**Metabolites in monocropped white peony (Paeonia lactiflora) roots at the first autumn sampling, negative-ion LC-MS**

White peony (Paeonia lactiflora) is grown for its roots, which are used in traditional Chinese medicine and contain the monoterpene glycoside paeoniflorin and related compounds. Roots were taken from field-grown plants in monoculture in Jiangxi, China, in September 2025, then washed, ground in liquid nitrogen and extracted with methanol, acetonitrile and water. The extracts were profiled by untargeted reversed-phase LC-MS in negative ion mode.

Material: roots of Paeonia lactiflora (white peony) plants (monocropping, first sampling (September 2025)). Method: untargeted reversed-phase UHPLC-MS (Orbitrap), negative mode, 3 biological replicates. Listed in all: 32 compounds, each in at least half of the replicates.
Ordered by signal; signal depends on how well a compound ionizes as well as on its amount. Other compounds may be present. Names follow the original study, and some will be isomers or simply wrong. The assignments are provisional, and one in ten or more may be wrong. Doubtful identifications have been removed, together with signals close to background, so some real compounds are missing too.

1. Citric acid
2. Malic acid
3. Quinic acid
4. Procyanidin B1
5. Oxypaeoniflorin
6. Pentagalloylglucose
7. Gluconic acid
8. Raffinose
9. myo-Inositol
10. Succinic acid
11. Phosphate
12. 2-Oxoglutaric acid
13. 1,2,3,6-Tetragalloylglucose
14. Pantothenic acid
15. Galloyl-HHDP-glucose
16. LPC 18:2
17. Ellagic acid
18. UDP-N-acetylglucosamine
19. Benzoylpaeoniflorin
20. Ornithine
21. Serine
22. Lactic acid
23. Galloyloxypaeoniflorin
24. LPI 18:2
25. LPE 16:0
26. Tryptophan
27. LPE 18:2
28. PI 16:0_18:1
29. Glucose
30. PA 16:0_18:2
31. Oxalic acid
32. LPI 16:0

Citric and malic acids lead the list, followed by quinic acid. Much of the remainder is typical peony root chemistry: procyanidin B1, hydrolysable tannins (pentagalloylglucose, tetragalloylglucose, galloyl-HHDP-glucose) with their breakdown product ellagic acid, and paeoniflorin relatives such as oxypaeoniflorin, benzoylpaeoniflorin and galloyloxypaeoniflorin.